# Cyanocobalamin

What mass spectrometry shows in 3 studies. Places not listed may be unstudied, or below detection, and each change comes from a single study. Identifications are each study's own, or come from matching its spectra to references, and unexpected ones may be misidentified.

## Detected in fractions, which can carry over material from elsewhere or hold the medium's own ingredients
* HCE-T cells, culture medium (Homo sapiens) | 1 study
* cultured cells, culture medium (Synechococcus elongatus) | 1 study

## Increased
* cultured cells of the haptophyte Prymnesium (Chrysochromulina) polylepis CCMP1757 | nitrogen stress vs nutrient replete | 5.3x (n=3)